# Trp-Leu

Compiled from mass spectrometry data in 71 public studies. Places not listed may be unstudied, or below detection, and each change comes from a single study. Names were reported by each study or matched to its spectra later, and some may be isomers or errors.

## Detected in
- feces (Mus musculus); 13 studies
- feces (Homo sapiens); 8 studies
- blood plasma (Homo sapiens); 4 studies
- cecal contents (Mus musculus); 4 studies
- colon contents (Mus musculus); 4 studies
- saliva (Homo sapiens); 2 studies
- feces (Rattus norvegicus); 2 studies
- intestinal contents (Acrossocheilus fasciatus); 1 study
- cultured cells (Alexandrium pacificum); 1 study
- feces (Andrias davidianus); 1 study
- whole plant (Arabidopsis thaliana); 1 study
- fruiting body (Auricularia heimuer); 1 study
- whole larva (Bombyx mori); 1 study
- pistil (Clematis); 1 study
- intestine (Ctenopharyngodon idella); 1 study
- hindgut (Cyprinus carpio); 1 study
- hindgut (Cyprinus carpio with Aeromonas hydrophila); 1 study
- cecal contents (Gallus gallus); 1 study
- cecum (Gallus gallus); 1 study
- jejunal contents (Gallus gallus); 1 study
- HepG2 cells (Homo sapiens); 1 study
- vagina (Homo sapiens); 1 study
- diabetic foot ulcer (Homo sapiens with Staphylococcus aureus); 1 study
- colorectum (Homo sapiens); 1 study
- cultured cells (Klebsiella pneumoniae); 1 study
- intestinal contents (Micropterus salmoides); 1 study
- feces (Mus musculus with Saccharomyces boulardii); 1 study
- colon (Mus musculus); 1 study
- colonic contents (Mus musculus); 1 study
- cultured cells (Nostoc sp.); 1 study
- rumen fluid (Ovis aries); 1 study
- flower (Piper sarmentosum); 1 study
- root (Piper sarmentosum); 1 study
- cecal contents (Rattus norvegicus); 1 study
- feces (Rhinolophus ferrumequinum); 1 study
- midgut (Sesamia inferens); 1 study
- intestinal contents (Siniperca chuatsi); 1 study
- fruit (Solanum lycopersicum); 1 study
- cultured cells (microbial community); 1 study
- fermented vegetable (microbial community with Brassica napus with Allium chrysanthum); 1 study

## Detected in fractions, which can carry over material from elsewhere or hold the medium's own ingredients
- cell suspension culture, soluble fraction (Arabidopsis thaliana); 1 study
- cultured cells, culture medium (Lacticaseibacillus rhamnosus); 1 study
- leaf surface, surface exudates (Lactuca sativa with Escherichia coli); 1 study
- cultured cells, culture medium (Rhizopus microsporus); 1 study

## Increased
- LPS+OVA airway inflammation vs PBS control, females [caecal contents of juvenile BALB/c mice]: 2.5-fold (n=5)
- DSS-induced colitis vs healthy [colonic contents of male C57BL/6 mice]: 8.1-fold (n=8)
- fermentation day 5 vs day 0 [Huang Suan fermented vegetable made from young rapeseed pods and Allium chrysanthum]: 2-fold (n=3)
- fermentation day 10 vs day 0 [Huang Suan fermented vegetable made from young rapeseed pods and Allium chrysanthum]: 1.7-fold (n=3)
- fermentation day 15 vs day 0 [Huang Suan fermented vegetable made from young rapeseed pods and Allium chrysanthum]: 1.9-fold (n=3)
- fermentation day 20 vs day 0 [Huang Suan fermented vegetable made from young rapeseed pods and Allium chrysanthum]: 2-fold (n=3)

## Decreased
- Sphingomonas paucimobilis-conditioned vs uninoculated LB medium [LB broth culture supernatant for Sphingomonas paucimobilis]: 34-fold (n=3)